Title: Fecal metabolites of conventional mice drinking 10 ppm arsenic versus arsenic-free water (HILIC LC-MS, positive mode)

Conventional mice drank water containing 10 ppm arsenic for two weeks, and their feces were compared with those of mice on arsenic-free water. Ingested inorganic arsenic is methylated by the host, mainly in the liver, and also by some gut bacteria, and the methylated forms are excreted partly in bile and feces.

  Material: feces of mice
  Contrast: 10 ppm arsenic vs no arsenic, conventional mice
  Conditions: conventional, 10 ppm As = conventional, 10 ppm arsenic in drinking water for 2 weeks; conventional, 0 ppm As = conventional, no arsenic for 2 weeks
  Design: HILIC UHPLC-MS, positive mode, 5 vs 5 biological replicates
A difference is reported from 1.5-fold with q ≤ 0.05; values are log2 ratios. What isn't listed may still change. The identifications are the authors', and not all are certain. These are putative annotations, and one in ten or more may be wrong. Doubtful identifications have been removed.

Of 102 compounds compared, 1 was higher and 1 lower in “conventional, 10 ppm As” than in “conventional, 0 ppm As”.

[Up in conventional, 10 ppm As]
Name,Log2 ratio,Replicates agreeing
Dimethylarsinic acid,+5.0,5/5

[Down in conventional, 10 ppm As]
Compound,Log2 ratio,Replicates agreeing
Lys-Phe,-1.4,5/5

Dimethylarsinic acid, the main methylated metabolite of inorganic arsenic, stands out as strongly raised in the exposed mice. The other compound listed, the dipeptide Lys-Phe, falls 2.6-fold.